# Polar metabolites of human whole blood, negative-ion HILIC LC-MS

Whole venous blood from a single healthy adult was quenched straight after heparinized collection in cold methanol, with no separation step. Polar metabolites were separated by hydrophilic-interaction chromatography and read by Orbitrap mass spectrometry in negative-ion mode. Red cells make up most of the cellular volume, so their metabolites weigh heavily alongside those dissolved in plasma.

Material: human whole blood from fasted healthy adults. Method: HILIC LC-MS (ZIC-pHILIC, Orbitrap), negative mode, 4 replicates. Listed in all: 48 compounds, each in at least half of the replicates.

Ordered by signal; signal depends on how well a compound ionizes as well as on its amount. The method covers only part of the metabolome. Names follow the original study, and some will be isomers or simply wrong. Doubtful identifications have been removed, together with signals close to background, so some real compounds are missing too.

Diphosphoglyceric acid; Uric acid; 1,5-Anhydroglucitol; Glucose; Isoleucine; Leucine; Taurine; Gluconic acid; Fructose 1,6-bisphosphate; Glutamic acid; UDP-glucose; Citric acid; GTP; Chenodeoxycholic acid.
Indoxyl sulfate; Lysine; Glucose 6-phosphate; Phosphoglyceric acid; Malic acid; UDP-N-acetylglucosamine; Asparagine; Aspartic acid; Fructose 6-phosphate; Ornithine; Citramalic acid; myo-Inositol; Glyceric acid; Uridine.
Serine; 2-Oxoglutaric acid; UMP; Hypoxanthine; UDP-glucuronic acid; 6-Phosphogluconic acid; Glycerol 2-phosphate; GDP; Phosphoenolpyruvic acid; Succinic acid; UTP; Pentose phosphate; Sedoheptulose 7-phosphate; Quinic acid.
N-Acetylaspartic acid; GMP; CTP; Quinolinic acid; CDP; Guanosine.

As in red cells, 2,3-diphosphoglycerate tops the list, and fructose 1,6-bisphosphate and UDP-glucose are also well represented. Plasma solutes including uric acid, glucose, 1,5-anhydroglucitol, citrate and indoxyl sulfate are also prominent.